== Root phenolic metabolites of Arabidopsis thaliana cosy coumarin synthase mutants compared with wild-type Nossen ==

COUMARIN SYNTHASE (COSY) converts o-hydroxycinnamoyl-CoA thioesters into coumarins such as scopoletin. It first isomerizes the side chain from trans to cis and then closes the lactone ring. This conversion can also happen partly without the enzyme and is sped up by light, so COSY is most needed in organs shielded from light, such as roots. Roots of soil-grown Arabidopsis plants carrying either of two T-DNA insertions in COSY (cosy-1 and cosy-2, Nossen background) were profiled for phenolic compounds and compared with wild-type Nossen roots. In roots, coumarins like scopoletin and sideretin help the plant take up iron.

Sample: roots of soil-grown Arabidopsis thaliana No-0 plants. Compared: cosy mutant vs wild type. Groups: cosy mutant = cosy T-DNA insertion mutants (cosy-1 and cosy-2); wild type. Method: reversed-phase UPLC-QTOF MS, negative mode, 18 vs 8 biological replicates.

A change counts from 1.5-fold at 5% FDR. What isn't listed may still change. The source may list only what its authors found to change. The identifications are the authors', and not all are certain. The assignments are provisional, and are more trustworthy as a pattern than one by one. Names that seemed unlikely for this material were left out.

Of 17 compounds tested, 10 were higher and 7 lower in “cosy mutant” than in “wild type”.

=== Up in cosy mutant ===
compound	factor	replicates agreeing
6-Hydroxyferulic acid 4-O-hexoside	1100x	18/18
Dihydroscopoletin hexoside	890x	18/18
6-Hydroxyferulic acid 6-O-hexoside	360x	18/18
Dihydroscopoletin deoxyhexosyl-hexoside	210x	18/18
Hydroxycinnamoyl aspartic acid	170x	18/18
6-Hydroxydihydroferulic acid O-sulfate	100x	18/18
6-Hydroxydihydroferulic acid hexoside	45x	18/18
6-Hydroxyferuloyl hexose	39x	18/18
Dihydroxycinnamic acid acetylhexoside	12x	18/18
Dihydroxycinnamic acid hexoside	8.2x	18/18

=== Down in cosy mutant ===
compound	factor	replicates agreeing
Scopoletin O-sulfo-hexoside	490x	5/5
Sideretin acetylhexoside	130x	7/7
Sideretin hexoside	95x	9/9
Scopoletin malonyl-O-sulfo-hexoside	64x	16/16
Sideretin dihexoside	52x	15/15
Hydroxy-methoxyscopoletin acetylhexoside	35x	17/17
Scopolin	19x	15/15

The compounds that rise are mostly open-chain o-hydroxycinnamic acid conjugates, chiefly hexosides and dihydro forms of 6-hydroxyferulic acid, which is the uncyclized precursor of scopoletin. Glycosides of dihydroscopoletin also rise. The compounds that fall are scopoletin- and sideretin-derived coumarins, including scopolin and several sideretin glycosides. The list covers only peaks that already differed strongly between genotypes rather than the whole root extract, and most names are tentative annotations from untargeted data.